Title: Cer 42:1;O3

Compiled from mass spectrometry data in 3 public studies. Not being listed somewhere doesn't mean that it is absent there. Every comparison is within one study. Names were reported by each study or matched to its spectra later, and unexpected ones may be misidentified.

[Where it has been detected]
• cultured cells (Candida albicans) — 1 study
• esophageal squamous cell carcinoma cells (Homo sapiens) — 1 study
• tear fluid (Mus musculus) — 1 study